**Metabolites in wild-type Aspergillus fumigatus mycelia grown in minimal medium**

Mycelia of the wild-type clinical isolate ATCC 46645 of the mould Aspergillus fumigatus were grown for 16 h in glucose minimal medium without doxycycline. Cultures were quenched in cold methanol, and polar and lipid metabolites were extracted and identified by gas chromatography–mass spectrometry after methoxyamination and trimethylsilylation. This culture is the untreated wild-type reference for a study of methionine synthase as an antifungal target.

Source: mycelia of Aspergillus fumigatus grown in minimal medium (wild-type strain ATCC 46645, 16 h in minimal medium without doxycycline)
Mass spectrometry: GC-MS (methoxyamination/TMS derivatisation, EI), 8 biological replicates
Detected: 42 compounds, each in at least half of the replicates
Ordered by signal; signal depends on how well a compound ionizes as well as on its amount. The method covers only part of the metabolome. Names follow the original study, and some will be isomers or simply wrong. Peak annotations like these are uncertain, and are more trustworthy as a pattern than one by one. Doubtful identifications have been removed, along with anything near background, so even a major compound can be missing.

| rank | compound |
| --- | --- |
| 1 | Glucose |
| 2 | Phosphate |
| 3 | Mannitol |
| 4 | GABA |
| 5 | Palmitic acid |
| 6 | Arginine |
| 7 | Glutamic acid |
| 8 | Stearic acid |
| 9 | Tyrosine |
| 10 | Valine |
| 11 | Oleic acid |
| 12 | Malic acid |
| 13 | Mannose 6-phosphate |
| 14 | Citric acid |
| 15 | Glycerol 3-phosphate |
| 16 | Ergosterol |
| 17 | Succinic acid |
| 18 | Lactic acid |
| 19 | Fructose |
| 20 | Arabitol or Xylitol |
| 21 | Xylulose 5-phosphate |
| 22 | Threonine |
| 23 | Galactose |
| 24 | Leucine |
| 25 | Pyroglutamic acid |
| 26 | Serine |
| 27 | Proline |
| 28 | Uridine |
| 29 | Putrescine |
| 30 | Myristic acid |
| 31 | Isoleucine |
| 32 | Aspartic acid |
| 33 | FA 16:1 |
| 34 | 2-Oxoglutaric acid |
| 35 | Phenylalanine |
| 36 | Glycerophosphoglycerol |
| 37 | N-Acetylornithine |
| 38 | Glycine |
| 39 | 3-Methyl-2-oxobutanoic acid |
| 40 | Pyruvic acid |
| 41 | Glyceric acid |
| 42 | 3-Phosphoglyceric acid |

Mannitol, a polyol that filamentous fungi store in large quantities, and a pentitol (arabitol or xylitol) appear alongside amino acids, organic acids and sugar phosphates, and ergosterol, the main fungal membrane sterol, is detected. Glucose is the main carbon source in the medium, so some of its signal may come from medium carried over with the mycelium.